Title: Tetrahydrocortisol sulfate

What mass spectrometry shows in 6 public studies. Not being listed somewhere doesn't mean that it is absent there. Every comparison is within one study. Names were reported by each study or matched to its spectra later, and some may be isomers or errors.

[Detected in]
• blood plasma (Homo sapiens)  3 studies
• urine (Homo sapiens)  2 studies
• feces (Homo sapiens)  2 studies
• blood serum (Homo sapiens)  1 study